== Pro-Ile ==

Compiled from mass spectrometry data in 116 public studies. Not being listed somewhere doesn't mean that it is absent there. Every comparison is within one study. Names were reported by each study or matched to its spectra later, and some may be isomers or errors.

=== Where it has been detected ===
- feces (Mus musculus) | 12 studies
- feces (Homo sapiens) | 7 studies
- blood serum (Mus musculus) | 5 studies
- colon contents (Mus musculus) | 4 studies
- liver (Mus musculus) | 4 studies
- blood serum (Homo sapiens) | 3 studies
- blood serum (Rattus norvegicus) | 3 studies
- cecal contents (Gallus gallus) | 2 studies
- blood plasma (Homo sapiens) | 2 studies
- cultured cells (Klebsiella pneumoniae) | 2 studies
- liver (Rattus norvegicus) | 2 studies
- salivary gland (Aedes aegypti) | 1 study
- skin (Anas platyrhynchos) | 1 study
- whole body (Anopheles coluzzii with Plasmodium falciparum) | 1 study
- hindgut (Apis mellifera) | 1 study
- abdomen (Apis mellifera) | 1 study
- hemolymph (Apis mellifera) | 1 study
- cultured cells (Bacillus siamensis) | 1 study
- whole larva (Bombyx mori) | 1 study
- jejunal contents (Bos taurus) | 1 study
- skeletal muscle (Capra hircus) | 1 study
- seed (Chenopodium album) | 1 study
- seed (Chenopodium formosanum) | 1 study
- seed (Chenopodium quinoa) | 1 study
- sperm (Crassostrea gigas) | 1 study
- CHO cells (Cricetulus griseus) | 1 study
- hindgut (Cyprinus carpio) | 1 study
- hindgut (Cyprinus carpio with Aeromonas hydrophila) | 1 study
- intestinal contents (Cyprinus carpio) | 1 study
- liver (Eleutheronema tetradactylum) | 1 study
- biofilm (Enterococcus faecalis) | 1 study
- cultured cells (Escherichia coli) | 1 study
- root (Fragaria x ananassa) | 1 study
- fruit (Fragaria × ananassa) | 1 study
- cecum (Gallus gallus) | 1 study
- jejunal contents (Gallus gallus) | 1 study
- leaf (Ginkgo biloba) | 1 study
- mycelium (Glomerella cingulata) | 1 study
- root (Glycine max) | 1 study
- seed (Glycine max) | 1 study
- stem (Glycine max) | 1 study
- saliva (Homo sapiens) | 1 study
- HONE-1 cells (Homo sapiens) | 1 study
- colorectal tumor (Homo sapiens) | 1 study
- HCT116 cells (Homo sapiens) | 1 study
- diabetic foot ulcer (Homo sapiens with Staphylococcus aureus) | 1 study
- kidney (Homo sapiens) | 1 study
- biliary organoids (Homo sapiens) | 1 study
- podocytes (Homo sapiens) | 1 study
- A2780/DDP cells (Homo sapiens) | 1 study
- cultured cells (Komagataella phaffii) | 1 study
- hepatopancreas (Macrobrachium rosenbergii) | 1 study
- intestinal contents (Micropterus salmoides) | 1 study
- cecal contents (Mus musculus) | 1 study
- feces (Mus musculus with Rhizopus microsporus) | 1 study
- hepatocellular carcinoma (Mus musculus) | 1 study
- tumor-associated macrophages (Mus musculus) | 1 study
- feces (Mus musculus with Saccharomyces boulardii) | 1 study
- colon (Mus musculus) | 1 study
- gastrocnemius muscle (Mus musculus) | 1 study
- colonic contents (Mus musculus) | 1 study
- stomach (Mus musculus) | 1 study
- NIH-3T3 cells (Mus musculus) | 1 study
- longissimus dorsi muscle (Oryctolagus cuniculus) | 1 study
- gill (Penaeus vannamei) | 1 study
- leaf (Piper sarmentosum) | 1 study
- flower (Piper sarmentosum) | 1 study
- fruit (Piper sarmentosum) | 1 study
- root (Piper sarmentosum) | 1 study
- stem (Piper sarmentosum) | 1 study
- leaf (Populus deltoides) | 1 study
- phloem (Populus deltoides) | 1 study
- cultured cells (Proteus mirabilis) | 1 study
- cecal contents (Rattus norvegicus) | 1 study
- blood plasma (Rattus norvegicus) | 1 study
- esophagus (Rattus norvegicus) | 1 study
- lung (Rattus norvegicus) | 1 study
- cultured cells (Saccharomyces cerevisiae) | 1 study
- liver (Silurus meridionalis) | 1 study
- cultured cells (Staphylococcus aureus) | 1 study
- cultured cells (Streptomyces ambofaciens) | 1 study
- feces (Trachemys scripta elegans) | 1 study
- mycelium (Verticillium dahliae) | 1 study
- cultured cells (Vibrio harveyi) | 1 study
- cane (Vitis vinifera) | 1 study
- facial skin (microbial community with Mus musculus) | 1 study
- rhizosphere soil (microbial community with Solanum lycopersicum) | 1 study
- rhizosphere soil (microbial community with Solanum lycopersicum with Ralstonia solanacearum) | 1 study

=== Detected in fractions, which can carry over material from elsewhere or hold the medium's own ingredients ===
- cultured cells, culture medium (Akkermansia muciniphila) | 1 study
- cultured cells, culture medium (Enterococcus faecium) | 1 study
- root, root exudates (Glycine max) | 1 study
- Caco-2 cells, culture medium (Homo sapiens) | 1 study
- cultured cells, culture medium (Lacticaseibacillus rhamnosus) | 1 study
- leaf surface, surface exudates (Lactuca sativa with Escherichia coli) | 1 study
- cultured cells, culture medium (Limosilactobacillus fermentum) | 1 study
- cultured cells, culture medium (Myxococcus xanthus) | 1 study
- cultured cells, culture medium (Rhizopus microsporus) | 1 study
- cultured cells, extracellular vesicles (Shewanella oneidensis) | 1 study

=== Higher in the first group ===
- high-fat diet vs control diet — feces of mice — 2.3× (n=3)
- Ralstonia solanacearum inoculated vs uninoculated, both at 25 °C — rhizosphere soil of tomato (Solanum lycopersicum) plants — 4.4× (n=6)
- Ralstonia solanacearum inoculated vs uninoculated, both at 35 °C — rhizosphere soil of tomato (Solanum lycopersicum) plants — 36× (n=6)
- 35 °C vs 25 °C, both inoculated with Ralstonia solanacearum — rhizosphere soil of tomato (Solanum lycopersicum) plants — 3.8× (n=6)
- embryonic day 21 vs embryonic day 15 — skin of female Yulin black duck embryos — 3.5× (n=6)

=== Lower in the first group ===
- ccRCC tumour vs adjacent normal kidney — surgically resected human kidney tissue from clear cell renal cell carcinoma patients — 3× (n=11)